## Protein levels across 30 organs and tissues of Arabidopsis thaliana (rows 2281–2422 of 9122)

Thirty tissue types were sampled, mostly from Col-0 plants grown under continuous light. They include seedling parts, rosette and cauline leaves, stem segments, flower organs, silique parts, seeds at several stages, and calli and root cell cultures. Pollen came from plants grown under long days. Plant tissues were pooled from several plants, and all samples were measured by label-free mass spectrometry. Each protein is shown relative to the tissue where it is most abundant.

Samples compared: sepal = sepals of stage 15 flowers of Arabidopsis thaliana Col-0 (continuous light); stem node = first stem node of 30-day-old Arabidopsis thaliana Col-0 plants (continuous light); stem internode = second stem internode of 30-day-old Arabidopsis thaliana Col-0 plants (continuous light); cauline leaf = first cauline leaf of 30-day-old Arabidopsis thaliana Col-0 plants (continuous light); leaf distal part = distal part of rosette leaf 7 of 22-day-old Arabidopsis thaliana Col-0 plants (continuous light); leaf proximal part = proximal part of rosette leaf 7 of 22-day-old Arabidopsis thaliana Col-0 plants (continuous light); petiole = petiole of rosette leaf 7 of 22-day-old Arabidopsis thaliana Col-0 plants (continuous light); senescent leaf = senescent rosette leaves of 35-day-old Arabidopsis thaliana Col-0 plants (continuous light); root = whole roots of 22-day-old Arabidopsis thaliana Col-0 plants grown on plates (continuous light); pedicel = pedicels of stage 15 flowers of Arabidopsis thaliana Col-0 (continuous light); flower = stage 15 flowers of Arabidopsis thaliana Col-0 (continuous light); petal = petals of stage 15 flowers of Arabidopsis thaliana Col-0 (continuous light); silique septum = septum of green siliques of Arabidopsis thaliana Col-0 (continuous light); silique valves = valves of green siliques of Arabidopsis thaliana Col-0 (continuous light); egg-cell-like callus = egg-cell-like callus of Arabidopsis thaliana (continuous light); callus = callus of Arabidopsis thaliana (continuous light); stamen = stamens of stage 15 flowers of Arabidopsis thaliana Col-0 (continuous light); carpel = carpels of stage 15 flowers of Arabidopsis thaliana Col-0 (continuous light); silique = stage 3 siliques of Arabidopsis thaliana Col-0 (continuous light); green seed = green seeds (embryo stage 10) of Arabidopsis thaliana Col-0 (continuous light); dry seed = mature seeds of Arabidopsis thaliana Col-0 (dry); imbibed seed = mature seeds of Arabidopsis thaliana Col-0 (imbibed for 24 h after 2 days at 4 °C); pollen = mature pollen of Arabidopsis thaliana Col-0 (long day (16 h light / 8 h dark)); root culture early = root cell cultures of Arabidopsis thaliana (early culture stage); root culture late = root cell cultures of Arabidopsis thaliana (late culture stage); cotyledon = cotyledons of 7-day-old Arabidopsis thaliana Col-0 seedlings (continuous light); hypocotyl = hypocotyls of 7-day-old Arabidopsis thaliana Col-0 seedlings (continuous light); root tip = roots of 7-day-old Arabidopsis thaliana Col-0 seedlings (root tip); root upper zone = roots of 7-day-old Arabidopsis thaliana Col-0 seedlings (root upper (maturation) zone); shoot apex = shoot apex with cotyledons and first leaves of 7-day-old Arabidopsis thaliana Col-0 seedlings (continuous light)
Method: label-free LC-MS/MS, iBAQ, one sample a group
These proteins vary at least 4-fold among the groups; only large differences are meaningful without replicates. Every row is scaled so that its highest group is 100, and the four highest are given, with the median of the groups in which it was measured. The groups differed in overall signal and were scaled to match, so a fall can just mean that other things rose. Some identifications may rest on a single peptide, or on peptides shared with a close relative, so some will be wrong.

MAP2B (Methionine aminopeptidase 2B) [Q56Y85]; root culture early (100), root culture late (69), callus (56), egg-cell-like callus (52), median of 30 (30)
CTL2 (Chitinase-like protein 2) [Q9LSP9]; stem internode (100), stem node (86), silique valves (9), silique septum (5), median of 23 (<1)
HSP23.5 (23.5 kDa heat shock protein, mitochondrial) [Q9FGM9]; root culture early (100), root culture late (29), cauline leaf (8), dry seed (6), median of 22 (<1)
At5g57330 (glucose-6-phosphate 1-epimerase) [AT5G57330]; pollen (100), silique septum (63), senescent leaf (50), callus (44), median of 30 (23)
At1g57777 (ECA1 gametogenesis family protein (DUF784)) [AT1G57777]; silique septum (100), carpel (86), silique (64), flower (17), median of 14 (<1)
TIP2-2 (Probable aquaporin TIP2-2) [Q41975]; root (100), root upper zone (71), cauline leaf (60), root tip (45), median of 22 (12)
At3g50780 (BTB/POZ domain-containing protein At3g50780) [Q9SVM0]; cotyledon (100), leaf proximal part (86), stem internode (31), silique septum (28), median of 27 (<1)
LARP6C (La-related protein 6C) [Q9LHL3]; pollen (100), stamen (12), flower (2), leaf proximal part (2), median of 21 (<1)
At3g07470 (DUF538 family protein) [AT3G07470]; senescent leaf (100), leaf proximal part (49), leaf distal part (47), sepal (37), median of 30 (21)
PMEI12 (Pectinesterase inhibitor 12) [Q9FJR5]; green seed (100), dry seed (21), silique septum (21), imbibed seed (16), median of 27 (1)
NAP1;1 (Nucleosome assembly protein 1;1) [Q9SZI2]; egg-cell-like callus (100), root tip (61), carpel (53), silique (52), median of 30 (32)
ENODL9 (Early nodulin-like protein 9) [Q9LJU1]; stem node (100), silique septum (85), stem internode (70), root (42), median of 27 (16)
PER72 (Peroxidase 72) [Q9FJZ9]; root upper zone (100), root tip (92), root (87), hypocotyl (64), median of 30 (<1)
At3g62360 (Uncharacterized protein At3g62360) [AT3G62360]; pollen (100), root upper zone (57), root tip (57), imbibed seed (51), median of 30 (34)
PDIL1-6 (Protein disulfide isomerase-like 1-6) [Q66GQ3]; imbibed seed (100), dry seed (81), root culture early (39), green seed (37), median of 30 (18)
At3g63040 ((thale cress) hypothetical protein) [AT3G63040]; green seed (100), dry seed (54), imbibed seed (21), root (<1), median of 19 (<1)
HIR2 (Hypersensitive-induced response protein 2) [Q9CAR7]; imbibed seed (100), senescent leaf (79), dry seed (72), cauline leaf (58), median of 30 (31)
RPS6A (Small ribosomal subunit protein eS6z) [O48549]; pollen (100), stem node (42), leaf distal part (37), root upper zone (33), median of 30 (16)
At5g08160 (non-specific serine/threonine protein kinase) [AT5G08160]; pollen (100), stamen (37), root tip (32), root (25), median of 30 (16)
OST3B (Probable dolichyl-diphosphooligosaccharide--protein glycosyltransferase subunit 3B) [Q9SYB5]; pollen (100), green seed (60), root tip (56), root upper zone (45), median of 30 (32)
At5g42100 (Glucan endo-1,3-beta-glucosidase 10) [Q9FHX5]; leaf proximal part (100), silique valves (96), stem node (87), dry seed (85), median of 30 (54)
HIPP25 (Heavy metal-associated isoprenylated plant protein 25) [O49613]; silique valves (100), stem internode (74), silique septum (54), stem node (46), median of 29 (7)
LTPG29 (Non-specific lipid transfer protein GPI-anchored 29) [Q9FY78]; silique (100), carpel (32), silique septum (14), flower (13), median of 16 (<1)
CYT1 (Mannose-1-phosphate guanylyltransferase 1) [O22287]; petiole (100), leaf distal part (99), leaf proximal part (91), cotyledon (89), median of 30 (51)
DOG1 (Protein DELAY OF GERMINATION 1) [A0SVK0]; dry seed (100), imbibed seed (31), green seed (9), senescent leaf (<1), median of 20 (<1)
HSK (Homoserine kinase) [Q8L7R2]; silique septum (100), cauline leaf (90), stem node (80), stem internode (66), median of 30 (38)
AT4G17720; pollen (100), senescent leaf (31), stem node (30), stamen (29), median of 30 (22)
PAB8 (Polyadenylate-binding protein 8) [Q9FXA2]; imbibed seed (100), root tip (90), root upper zone (87), shoot apex (78), median of 30 (45)
At3g13860 (Chaperonin CPN60-like 2, mitochondrial) [Q93ZM7]; root culture early (100), pollen (74), root culture late (67), callus (62), median of 30 (30)
PVA11 (Vesicle-associated protein 1-1) [Q8VZ95]; pollen (100), silique septum (67), stem node (55), stamen (48), median of 30 (31)
At1g30730 (Berberine bridge enzyme-like 11) [Q9SA88]; egg-cell-like callus (100), root (30), callus (26), pollen (19), median of 30 (1)
CRT3 (Calreticulin-3) [O04153]; senescent leaf (100), cauline leaf (95), leaf proximal part (87), leaf distal part (66), median of 30 (18)
At5g03660 (Uncharacterized protein) [AT5G03660]; dry seed (100), pedicel (39), silique (33), imbibed seed (31), median of 29 (10)
AT1G56050; cotyledon (100), cauline leaf (71), leaf distal part (63), leaf proximal part (62), median of 30 (11)
At3g49470 (Nascent polypeptide-associated complex subunit alpha-like protein 2) [Q94JX9]; cotyledon (100), cauline leaf (100), leaf distal part (89), leaf proximal part (72), median of 30 (37)
TGG3 (Putative myrosinase 3) [Q3E8E5]; cauline leaf (100), silique valves (83), petiole (73), leaf proximal part (65), median of 27 (26)
At2g39855 (Uncharacterized protein) [AT2G39855]; leaf distal part (100), leaf proximal part (95), cauline leaf (61), cotyledon (60), median of 14 (1)
At5g18470 (Bulb-type lectin domain-containing protein) [AT5G18470]; senescent leaf (100), callus (71), egg-cell-like callus (47), stem node (27), median of 30 (2)
ABC1 (Protein ABC transporter 1, mitochondrial) [Q9SBB2]; pollen (100), root upper zone (24), stamen (23), root (10), median of 30 (6)
At3g58660 ((thale cress) hypothetical protein) [AT3G58660]; root culture early (100), root culture late (45), root tip (20), egg-cell-like callus (20), median of 30 (4)
UGT73B4 (UDP-glycosyltransferase 73B4) [Q7Y232]; root culture early (100), callus (89), root tip (72), root upper zone (44), median of 29 (3)
At3g20670 (Probable histone H2A.2) [Q9LHQ5]; root culture early (100), carpel (90), silique (63), root culture late (62), median of 30 (15)
AT2G18740; dry seed (100), egg-cell-like callus (66), root culture late (60), root culture early (54), median of 30 (16)
At1g54020 (GDSL esterase/lipase At1g54020) [Q9C5N8]; carpel (100), silique (72), flower (62), pedicel (55), median of 28 (2)
USP (UDP-sugar pyrophosphorylase) [Q9C5I1]; pollen (100), stem node (44), stem internode (39), silique valves (36), median of 30 (15)
At1g78820 (EP1-like glycoprotein 1) [Q9ZVA1]; silique valves (100), hypocotyl (99), petiole (52), cauline leaf (44), median of 29 (13)
FAD2 (Delta(12)-fatty-acid desaturase) [P46313]; green seed (100), carpel (22), silique (20), pollen (19), median of 30 (7)
DVR (Divinyl chlorophyllide a 8-vinyl-reductase, chloroplastic) [Q1H537]; cotyledon (100), leaf proximal part (76), shoot apex (69), leaf distal part (54), median of 29 (5)
SEOB (Protein SIEVE ELEMENT OCCLUSION B) [Q9SS87]; stem node (100), silique septum (91), stem internode (84), petiole (59), median of 30 (11)
At3g05230 (Signal peptidase complex subunit 3A) [Q9MA96]; pollen (100), green seed (34), stamen (25), dry seed (22), median of 30 (10)
At1g20050 (Probable 3-beta-hydroxysteroid-Delta(8),Delta(7)-isomerase) [O48962]; root culture early (100), root upper zone (91), root culture late (90), petiole (83), median of 30 (51)
At2g44050 (6,7-dimethyl-8-ribityllumazine synthase, chloroplastic) [O80575]; cauline leaf (100), senescent leaf (88), leaf proximal part (81), cotyledon (74), median of 30 (38)
FTSZ2-2 (Cell division protein FtsZ homolog 2-2, chloroplastic) [Q9LXJ0]; cotyledon (100), leaf proximal part (85), leaf distal part (78), cauline leaf (68), median of 30 (26)
PXG4 (Probable peroxygenase 4) [Q9CAB7]; pollen (100), silique septum (55), silique valves (40), stem node (36), median of 30 (9)
PAL2 (Phenylalanine ammonia-lyase 2) [P45724]; stem internode (100), stem node (89), root tip (73), root (51), median of 30 (6)
HTH (Protein HOTHEAD) [Q9S746]; carpel (100), silique (81), flower (54), sepal (39), median of 30 (6)
DCD (Bifunctional D-cysteine desulfhydrase/1-aminocyclopropane-1-carboxylate deaminase, mitochondrial) [F4HYF3]; senescent leaf (100), cauline leaf (98), leaf proximal part (88), cotyledon (77), median of 30 (37)
RPL24C (Probable ribosome biogenesis protein RLP24) [O22165]; root culture early (100), root culture late (61), root tip (33), egg-cell-like callus (25), median of 29 (5)
GSDA (Guanosine deaminase) [Q94BU8]; root tip (100), cotyledon (90), leaf distal part (84), shoot apex (66), median of 30 (40)
IPP1 (Isopentenyl-diphosphate Delta-isomerase I, chloroplastic) [Q38929]; petal (100), sepal (65), stamen (62), pollen (52), median of 30 (22)
ATP4 (ATP synthase protein MI25) [Q04613]; pollen (100), sepal (70), leaf proximal part (61), stamen (48), median of 30 (29)
At1g29470 (Probable methyltransferase PMT24) [Q6NPR7]; petiole (100), pedicel (91), stem internode (77), leaf distal part (67), median of 30 (34)
CYP84A1 (Cytochrome P450 84A1) [Q42600]; stem internode (100), stem node (46), senescent leaf (43), imbibed seed (38), median of 30 (4)
MAP1B (Methionine aminopeptidase 1B, chloroplastic) [Q9FV52]; leaf distal part (100), cotyledon (99), shoot apex (96), cauline leaf (94), median of 30 (13)
ISPF (2-C-methyl-D-erythritol 2,4-cyclodiphosphate synthase, chloroplastic) [Q9CAK8]; leaf proximal part (100), leaf distal part (95), cotyledon (90), cauline leaf (87), median of 30 (20)
EXL2 (Protein EXORDIUM-like 2) [Q9FE06]; imbibed seed (100), dry seed (78), callus (63), egg-cell-like callus (52), median of 30 (15)
PGD1 (6-phosphogluconate dehydrogenase, decarboxylating 1, chloroplastic) [Q9SH69]; root culture late (100), cauline leaf (86), root culture early (70), root (49), median of 30 (28)
SMD3B (Small nuclear ribonucleoprotein SmD3b) [Q9LM92]; dry seed (100), egg-cell-like callus (82), shoot apex (82), root culture early (66), median of 30 (41)
AT2G32090; pollen (100), imbibed seed (91), dry seed (88), cauline leaf (42), median of 30 (18)
CSP2 (Cold shock protein 2) [Q41188]; imbibed seed (100), dry seed (90), shoot apex (61), cotyledon (49), median of 30 (30)
LIP2 (Octanoyltransferase LIP2, mitochondrial) [Q9SXP7]; cauline leaf (100), cotyledon (95), senescent leaf (93), leaf proximal part (75), median of 30 (8)
AT5G48650; egg-cell-like callus (100), green seed (20), carpel (19), callus (16), median of 30 (2)
MFP1 (MAR-binding filament-like protein 1) [Q9LW85]; cotyledon (100), cauline leaf (93), shoot apex (83), leaf distal part (80), median of 30 (19)
PTAC12 (Protein PLASTID TRANSCRIPTIONALLY ACTIVE 12, chloroplastic) [F4IHY7]; dry seed (100), imbibed seed (45), shoot apex (28), green seed (24), median of 30 (3)
At3g51470 (Probable protein phosphatase 2C 47) [Q9SD02]; pollen (100), green seed (10), root tip (9), root (7), median of 27 (<1)
AT3G53080; pollen (100), stamen (20), flower (3), petal (3), median of 13 (<1)
SDC (Serine decarboxylase) [Q9MA74]; pollen (100), root tip (35), root culture early (33), hypocotyl (27), median of 30 (8)
TOM40-1 (Mitochondrial import receptor subunit TOM40-1) [Q9LHE5]; pollen (100), senescent leaf (88), egg-cell-like callus (88), imbibed seed (78), median of 30 (42)
AAE7 (Acetate/butyrate--CoA ligase AAE7, peroxisomal) [Q8VZF1]; leaf proximal part (100), cotyledon (97), cauline leaf (85), leaf distal part (76), median of 30 (32)
AT5G63620; imbibed seed (100), dry seed (99), pollen (90), root culture late (69), median of 30 (34)
NMT3 (Phosphoethanolamine N-methyltransferase 3) [Q9C6B9]; leaf distal part (100), cotyledon (95), petiole (93), hypocotyl (89), median of 30 (7)
VDE1 (Violaxanthin de-epoxidase, chloroplastic) [Q39249]; cotyledon (100), silique valves (98), cauline leaf (93), leaf distal part (66), median of 30 (6)
CLPT2 (ATP-dependent Clp protease ATP-binding subunit CLPT2, chloroplastic) [Q8GW78]; cotyledon (100), leaf distal part (76), leaf proximal part (70), cauline leaf (68), median of 30 (24)
At1g24735 (S-adenosyl-L-methionine-dependent methyltransferases superfamily protein) [AT1G24735]; dry seed (100), imbibed seed (91), green seed (13), root (2), median of 30 (<1)
FLS1 (Flavonol synthase/flavanone 3-hydroxylase) [Q96330]; root tip (100), green seed (88), root upper zone (66), petal (64), median of 30 (6)
HSP22.0 (22.0 kDa heat shock protein) [Q38806]; dry seed (100), imbibed seed (24), cotyledon (8), root culture early (2), median of 16 (<1)
At1g07040 (2-oxoadipate dioxygenase/decarboxylase, chloroplastic) [Q9LMJ7]; silique valves (100), imbibed seed (88), green seed (76), silique septum (74), median of 30 (15)
CPN60B2 (Chaperonin 60 subunit beta 2, chloroplastic) [Q9LJE4]; cotyledon (100), shoot apex (85), leaf distal part (63), root culture early (43), median of 30 (17)
CLPB3 (Chaperone protein ClpB3, chloroplastic) [Q9LF37]; cotyledon (100), dry seed (81), leaf distal part (75), shoot apex (71), median of 30 (32)
JAL13 (Jacalin-related lectin 13) [Q9ZU13]; callus (100), imbibed seed (37), dry seed (4), silique septum (3), median of 29 (<1)
CRRSP35 (Putative cysteine-rich repeat secretory protein 35) [Q9LRK2]; pollen (100), stamen (25), flower (4), petal (3), median of 16 (<1)
DSEL (Phospholipase A1-IIgamma) [O49523]; imbibed seed (100), dry seed (78), green seed (53), silique valves (31), median of 29 (1)
RPL24B (Large ribosomal subunit protein eL24y) [P38666]; root culture early (100), callus (89), shoot apex (72), egg-cell-like callus (67), median of 30 (41)
PAI1 (N-(5'-phosphoribosyl)anthranilate isomerase 1, chloroplastic) [Q42440]; cauline leaf (100), senescent leaf (82), stem node (81), shoot apex (70), median of 30 (35)
At4g08520 (Coatomer subunit zeta-3) [Q8H1F4]; imbibed seed (100), pollen (93), dry seed (80), egg-cell-like callus (56), median of 30 (23)
MSI4 (WD-40 repeat-containing protein MSI4) [O22607]; imbibed seed (100), dry seed (68), callus (63), egg-cell-like callus (60), median of 30 (30)
TSB2 (Tryptophan synthase beta chain 2, chloroplastic) [P25269]; leaf proximal part (100), root culture late (100), silique septum (80), senescent leaf (79), median of 30 (50)
EMB3004 (Bifunctional 3-dehydroquinate dehydratase/shikimate dehydrogenase, chloroplastic) [Q9SQT8]; root culture late (100), callus (78), stem internode (70), stem node (65), median of 30 (37)
RABF1 (Ras-related protein RABF1) [Q9CB01]; pollen (100), silique valves (81), stem internode (67), stamen (43), median of 30 (27)
EIF2A (Eukaryotic translation initiation factor 2 subunit alpha) [Q9FE78]; imbibed seed (100), pollen (66), root culture early (33), egg-cell-like callus (22), median of 30 (13)
LIL3.2 (Light-harvesting complex-like protein 3 isotype 2, chloroplastic) [Q6NKS4]; cotyledon (100), shoot apex (68), leaf distal part (57), leaf proximal part (47), median of 30 (6)
RPL27AC (Large ribosomal subunit protein uL15x) [P49637]; imbibed seed (100), green seed (64), root culture late (33), silique septum (29), median of 30 (12)
APK1 (Adenylyl-sulfate kinase 1, chloroplastic) [Q43295]; pollen (100), silique septum (79), petiole (51), hypocotyl (45), median of 30 (13)
FKBP19 (Peptidyl-prolyl cis-trans isomerase FKBP19, chloroplastic) [Q9LYR5]; cauline leaf (100), cotyledon (81), silique valves (76), leaf proximal part (49), median of 30 (11)
ELF5A-1 (Eukaryotic translation initiation factor 5A-1) [Q9XI91]; pollen (100), root upper zone (18), stamen (16), root (13), median of 28 (2)
EXPA15 (Expansin-A15) [O80622]; imbibed seed (100), dry seed (61), stem node (35), stem internode (35), median of 29 (7)
UGT72D1 (UDP-glycosyltransferase 72D1) [Q9ZU72]; imbibed seed (100), dry seed (75), green seed (8), petal (5), median of 30 (1)
At1g08160 (Uncharacterized protein At1g08160) [Q8VZ13]; silique septum (100), stem node (79), stem internode (69), root (67), median of 30 (17)
PUB6 (U-box domain-containing protein 6) [O48700]; cauline leaf (100), stem node (42), shoot apex (32), stem internode (32), median of 23 (<1)
At1g21680 (DPP6 N-terminal domain-like protein) [AT1G21680]; silique valves (100), cauline leaf (85), senescent leaf (79), dry seed (64), median of 30 (17)
AT5G16660; imbibed seed (100), dry seed (93), cauline leaf (80), stem node (71), median of 30 (44)
At1g14450 (NADH dehydrogenase [ubiquinone] 1 beta subcomplex subunit 3-B) [Q9M9R9]; pollen (100), silique septum (51), pedicel (44), stem internode (41), median of 30 (18)
PMD2 (Peroxisomal and mitochondrial division factor 2) [Q9SHJ6]; pollen (100), dry seed (68), egg-cell-like callus (60), imbibed seed (55), median of 30 (37)
At1g18270 (Ketose-bisphosphate aldolase class-II family protein) [AT1G18270]; pollen (100), root (55), root upper zone (47), stamen (45), median of 30 (23)
IPS2 (Inositol-3-phosphate synthase isozyme 2) [Q38862]; imbibed seed (100), dry seed (62), silique (32), pedicel (19), median of 30 (3)
ndhM (NAD(P)H-quinone oxidoreductase subunit M, chloroplastic) [Q2V2S7]; cotyledon (100), cauline leaf (77), leaf proximal part (66), leaf distal part (59), median of 28 (4)
LDOX (Leucoanthocyanidin dioxygenase) [Q96323]; senescent leaf (100), silique (44), petiole (15), root (8), median of 28 (<1)
At2g20690 (Riboflavin synthase) [AT2G20690]; senescent leaf (100), cotyledon (76), cauline leaf (56), leaf distal part (51), median of 30 (17)
At2g14880 (DM2 domain-containing protein) [AT2G14880]; dry seed (100), pedicel (88), silique (55), silique septum (32), median of 30 (12)
PER67 (Peroxidase 67) [Q9LVL2]; stem node (100), senescent leaf (22), pollen (19), stem internode (17), median of 29 (<1)
CXE12 (Probable carboxylesterase 12) [Q9SMN0]; silique valves (100), senescent leaf (84), cotyledon (77), hypocotyl (71), median of 30 (25)
GRXS14 (Monothiol glutaredoxin-S14, chloroplastic) [Q84Y95]; cotyledon (100), leaf distal part (73), leaf proximal part (65), cauline leaf (63), median of 30 (9)
STN7 (Serine/threonine-protein kinase STN7, chloroplastic) [Q9S713]; cauline leaf (100), leaf proximal part (60), cotyledon (47), leaf distal part (41), median of 30 (5)
C/VIF1 (Cell wall / vacuolar inhibitor of fructosidase 1) [F4HWQ8]; callus (100), silique septum (81), silique valves (46), dry seed (44), median of 30 (5)
SCPL24 (Serine carboxypeptidase 24) [Q9M099]; petal (100), sepal (65), cotyledon (42), silique septum (39), median of 30 (14)
RPL17 (Large ribosomal subunit protein bL17c) [Q9M385]; pedicel (100), cotyledon (92), shoot apex (68), leaf distal part (67), median of 30 (11)
SCPL29 (Serine carboxypeptidase-like 29) [Q949Q7]; pollen (100), stamen (56), callus (50), senescent leaf (42), median of 30 (19)
IMPA2 (Importin subunit alpha-2) [F4JL11]; root culture early (100), cotyledon (85), senescent leaf (84), dry seed (71), median of 30 (54)
ATHX (Thioredoxin X, chloroplastic) [Q8LD49]; cauline leaf (100), cotyledon (81), shoot apex (55), leaf distal part (54), median of 30 (8)
SBT4.1 (Subtilisin-like protease SBT4.1) [F4IG09]; stem node (100), stem internode (79), senescent leaf (58), silique septum (52), median of 30 (2)
SOQ1 (Protein SUPPRESSOR OF QUENCHING 1, chloroplastic) [Q8VZ10]; cotyledon (100), cauline leaf (59), shoot apex (53), leaf proximal part (49), median of 30 (6)
HMGB15 (High mobility group B protein 15) [Q9MAT6]; pollen (100), stamen (6), flower (1), root culture early (1), median of 22 (<1)
At4g27700 (Rhodanese-like domain-containing protein 14, chloroplastic) [Q94A65]; silique septum (100), silique valves (74), leaf proximal part (72), cotyledon (68), median of 28 (16)
OST1B (Dolichyl-diphosphooligosaccharide--protein glycosyltransferase subunit 1B) [Q9ZUA0]; pollen (100), root upper zone (66), green seed (64), root (54), median of 30 (35)
At5g47330 (Uncharacterized protein) [AT5G47330]; green seed (100), imbibed seed (82), dry seed (62), silique valves (33), median of 27 (2)
PAP9 (Probable plastid-lipid-associated protein 9, chloroplastic) [Q9M2P7]; senescent leaf (100), cauline leaf (70), silique septum (61), dry seed (54), median of 30 (12)
Mge2 (GrpE protein homolog 2, mitochondrial) [Q8LB47]; pollen (100), root culture early (75), callus (64), root culture late (63), median of 30 (28)
At2g33210 (Chaperonin CPN60-like 1, mitochondrial) [Q8L7B5]; root culture early (100), pollen (82), root culture late (76), callus (68), median of 30 (40)
GLN1-4 (Glutamine synthetase cytosolic isozyme 1-4) [Q9FMD9]; silique valves (100), root culture late (86), stem internode (73), senescent leaf (69), median of 30 (3)
At3g20790 (NAD(P)-binding Rossmann-fold superfamily protein) [AT3G20790]; pollen (100), cotyledon (75), leaf distal part (55), flower (51), median of 30 (37)
At4g39480 (Alkane hydroxylase MAH1-like) [AT4G39480]; petal (100), sepal (39), pedicel (39), stamen (38), median of 29 (<1)
PHOS34 (Universal stress protein PHOS34) [Q8L4N1]; pollen (100), silique septum (90), stem node (77), petiole (70), median of 30 (39)